# Polar metabolites (negative ion mode) in fission yeast across glucose concentrations from 0 to 2%

Wild-type Schizosaccharomyces pombe was cultured in EMM2 minimal medium containing 0 to 2% (0–111 mM) glucose. In this strain, division is normal down to about 5.6 mM glucose and becomes stochastic between 2.2 and 4.4 mM. Cells switch to quiescence between 2.2 and 1.7 mM, and division stops at once when glucose is absent. Polar metabolites in cell extracts were measured by HILIC LC-MS in negative ion mode.

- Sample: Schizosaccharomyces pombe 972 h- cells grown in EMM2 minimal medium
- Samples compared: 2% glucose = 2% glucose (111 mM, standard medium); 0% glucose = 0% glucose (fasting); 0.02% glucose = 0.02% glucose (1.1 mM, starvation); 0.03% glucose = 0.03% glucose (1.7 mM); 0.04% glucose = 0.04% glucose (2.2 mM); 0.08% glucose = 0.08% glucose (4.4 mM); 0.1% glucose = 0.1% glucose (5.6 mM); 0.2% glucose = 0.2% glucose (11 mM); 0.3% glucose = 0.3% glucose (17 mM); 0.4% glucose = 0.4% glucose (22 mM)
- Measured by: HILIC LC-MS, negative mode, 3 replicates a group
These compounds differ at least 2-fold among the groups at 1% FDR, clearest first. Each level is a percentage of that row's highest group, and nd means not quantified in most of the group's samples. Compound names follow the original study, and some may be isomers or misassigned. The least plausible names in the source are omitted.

| compound | 2% glucose | 0% glucose | 0.02% glucose | 0.03% glucose | 0.04% glucose | 0.08% glucose | 0.1% glucose | 0.2% glucose | 0.3% glucose | 0.4% glucose |
| --- | --- | --- | --- | --- | --- | --- | --- | --- | --- | --- |
| UDP-glucose | 63 | <1 | 53 | 41 | 52 | 65 | 72 | 100 | 63 | 67 |
| Trehalose | <1 | <1 | 51 | 83 | 100 | 41 | 29 | 1 | <1 | <1 |
| Glutathione | 56 | <1 | 7 | 31 | 57 | 89 | 100 | 56 | 51 | 53 |
| Fructose 6-phosphate | 95 | <1 | 7 | 14 | 19 | 41 | 47 | 100 | 72 | 85 |
| Glucose 6-phosphate | 93 | <1 | 29 | 48 | 67 | 100 | 87 | 92 | 66 | 83 |
| GDP-glucose | 43 | <1 | 83 | 57 | 59 | 100 | 92 | 85 | 47 | 53 |
| Phosphoglyceric acid | 71 | <1 | 54 | 77 | 86 | 48 | 39 | 100 | 72 | 80 |
| Phosphoenolpyruvic acid | 71 | <1 | 68 | 100 | 100 | 44 | 40 | 97 | 68 | 76 |
| UTP | 54 | <1 | 98 | 96 | 76 | 100 | 93 | 84 | 47 | 50 |
| GTP | 49 | <1 | 64 | 71 | 75 | 100 | 83 | 82 | 49 | 50 |
| Xanthosine | 26 | 36 | 100 | 14 | 4 | 3 | 5 | 29 | 31 | 31 |
| UDP-N-acetylglucosamine | 46 | 3 | 100 | 80 | 70 | 82 | 72 | 59 | 36 | 41 |
| Inosine | 48 | 14 | 100 | 14 | 30 | 6 | 10 | 40 | 48 | 43 |
| Glutathione disulfide | 21 | 11 | 51 | 77 | 100 | 74 | 55 | 44 | 28 | 24 |
| Glycerophosphoinositol | 87 | 100 | 12 | 26 | 18 | 41 | 45 | 78 | 60 | 65 |
| Glycerophosphoethanolamine | 70 | 100 | 29 | 24 | 20 | 50 | 49 | 54 | 42 | 38 |

Trehalose stays near the floor at 0.2% glucose and above but peaks at 0.03–0.04% glucose, when cells are near the division-to-quiescence transition. In glucose-free medium, most sugar phosphates, UDP-glucose, reduced glutathione and the nucleoside triphosphates fall to the bottom of their range. Glycerophosphoinositol and glycerophosphoethanolamine peak there instead. Xanthosine and inosine peak at 0.02% glucose.